**Metabolites in fresh DMEM/F12 culture medium (HILIC LC-MS, negative mode)**

This is uninoculated DMEM/F12, a standard mammalian cell culture medium. It served as the baseline for medium that Escherichia coli had grown in. The study was looking for gut bacterial products that suppress adiponectin secretion by fat cells. Metabolites were profiled by hydrophilic-interaction chromatography with negative-ion mass spectrometry.

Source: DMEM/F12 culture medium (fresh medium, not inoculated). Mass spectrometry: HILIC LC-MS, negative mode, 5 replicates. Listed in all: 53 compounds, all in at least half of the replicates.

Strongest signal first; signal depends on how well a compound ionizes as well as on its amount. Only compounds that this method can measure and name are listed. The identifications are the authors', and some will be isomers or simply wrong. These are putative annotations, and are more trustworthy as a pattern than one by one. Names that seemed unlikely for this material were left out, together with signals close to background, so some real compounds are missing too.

Pyruvic acid; Pyroglutamic acid; Lactic acid; Citric acid; Valine; Uracil; Uridine; Pyridoxine; Anthranilic acid; Adenine; Ketoleucine; Xanthine; Serine; Phosphate; Glutamic acid; Pantothenic acid; 5'-Methylthioadenosine; Glycine.
Glyceric acid; Ala-Gln; 2-Oxoglutaric acid; Phenyllactic acid; 3-Methyl-2-oxobutanoic acid; Myristic acid; 5-Aminopentanoic acid; 2-Oxobutanoic acid; Hydroxyisocaproic acid; Deoxyguanosine; Phenylpyruvic acid; Thymine; Indole-3-carboxaldehyde; myo-Inositol; Pantoic acid; 2-Hydroxyglutaric acid; Aspartic acid; Biotin.
N-Acetylalanine; CMP; Pyrophosphate; N-Acetylglutamic acid; Gluconic acid; Pseudouridine; Orotic acid; Xanthosine; Hydroxyphenyllactic acid; Deoxyuridine; Succinic acid; Palmitoleic acid; Histidine; N-Acetylglucosamine 1-phosphate; 3-Hydroxybutyric acid; Indolelactic acid; Glutathione disulfide.

Pyruvate, an ingredient of DMEM/F12, gives the strongest signal, and the listed water-soluble vitamins pyridoxine, pantothenate and biotin are all medium components, as is myo-inositol. Nucleobases and nucleosides such as uracil, uridine and adenine were also detected.